## Polar metabolites in nutrient-replete Chaetoceros affinis diatom cells (negative-ion targeted LC-MS)

Cultures of the bloom-forming marine diatom Chaetoceros affinis were grown in nutrient-replete L1 seawater medium and harvested in exponential growth. The cells were collected on filters and extracted with cold organic solvent. Known polar metabolites were then quantified per cell by targeted LC-MS/MS in negative-ion mode. The cultures contained a single alga but were not free of bacteria.

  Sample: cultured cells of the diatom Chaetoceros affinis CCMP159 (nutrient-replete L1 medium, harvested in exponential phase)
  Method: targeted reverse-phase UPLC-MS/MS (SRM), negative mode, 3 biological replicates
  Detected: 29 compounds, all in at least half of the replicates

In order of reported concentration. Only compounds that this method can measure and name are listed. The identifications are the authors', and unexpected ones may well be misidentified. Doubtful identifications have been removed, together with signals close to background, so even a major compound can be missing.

| rank | compound | found in |
| --- | --- | --- |
| 1 | Isethionic acid | 3/3 |
| 2 | Uridine | 3/3 |
| 3 | Guanosine | 3/3 |
| 4 | Succinic acid | 3/3 |
| 5 | Glutamic acid | 3/3 |
| 6 | Erythrose 4-phosphate | 3/3 |
| 7 | Inosine | 3/3 |
| 8 | Phosphoglyceric acid | 3/3 |
| 9 | Deoxyguanosine | 3/3 |
| 10 | 2-Oxoglutaric acid | 3/3 |
| 11 | AMP | 3/3 |
| 12 | Malic acid | 3/3 |
| 13 | Aspartic acid | 3/3 |
| 14 | Fructose 1,6-bisphosphate | 3/3 |
| 15 | N-Acetylglutamic acid | 3/3 |
| 16 | Ribose 5-phosphate | 3/3 |
| 17 | Adenine | 3/3 |
| 18 | IMP | 3/3 |
| 19 | Taurine | 3/3 |
| 20 | 6-Phosphogluconic acid | 2/3 |
| 21 | Xanthine | 3/3 |
| 22 | S-Adenosylhomocysteine | 3/3 |
| 23 | NAD+ | 3/3 |
| 24 | 4-Hydroxybenzoic acid | 3/3 |
| 25 | Chorismic acid | 3/3 |
| 26 | Orotic acid | 3/3 |
| 27 | Pantothenic acid | 3/3 |
| 28 | Xanthosine | 3/3 |
| 29 | UDP-glucose | 3/3 |

Isethionic acid, a small sulfonate, far outranks every other measured compound. It is followed by the nucleosides uridine and guanosine and by succinate and glutamate. Glycolytic and pentose-phosphate intermediates such as phosphoglycerate, fructose 1,6-bisphosphate and ribose 5-phosphate sit lower in the list.